## Metabolites in Peucedanum praeruptorum roots at the flowering versus vegetative stage

Peucedanum praeruptorum is an Apiaceae herb whose dried root is used in traditional Chinese medicine, chiefly for its coumarins such as the praeruptorins. Whole root systems were dug from garden-grown plants at the vegetative and the flowering stage. Methanol extracts were profiled by untargeted reverse-phase liquid chromatography–mass spectrometry in negative ion mode.

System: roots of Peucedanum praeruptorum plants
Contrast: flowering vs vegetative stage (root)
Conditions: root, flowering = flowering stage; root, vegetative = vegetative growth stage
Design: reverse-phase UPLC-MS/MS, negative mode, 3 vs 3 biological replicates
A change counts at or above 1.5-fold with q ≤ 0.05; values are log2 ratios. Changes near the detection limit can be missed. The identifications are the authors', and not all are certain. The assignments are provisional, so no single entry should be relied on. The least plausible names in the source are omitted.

Of 35 compounds tested, 1 was higher and 5 lower in “root, flowering” than in “root, vegetative”.

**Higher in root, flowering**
{"Compound": "Tryptophan", "Log2 ratio": "+2.0", "Replicates agreeing": "3/3"}

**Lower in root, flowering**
{"Metabolite": "Nodakenin", "Log2 ratio": -2.0, "Replicates agreeing": "3/3"}
{"Metabolite": "Guanosine", "Log2 ratio": -1.9, "Replicates agreeing": "3/3"}
{"Metabolite": "Phenylpyruvic acid", "Log2 ratio": -1.8, "Replicates agreeing": "3/3"}
{"Metabolite": "Shikimic acid", "Log2 ratio": -1.3, "Replicates agreeing": "3/3"}
{"Metabolite": "Succinic acid", "Log2 ratio": -1.3, "Replicates agreeing": "3/3"}

In flowering-stage roots, shikimic acid and phenylpyruvic acid, both intermediates on the route to phenylalanine and phenylpropanoids, are lower, and tryptophan is higher. Nodakenin, a dihydrofuranocoumarin glucoside typical of this genus, is also lower. The stages were sampled months apart, so season and developmental stage cannot be separated.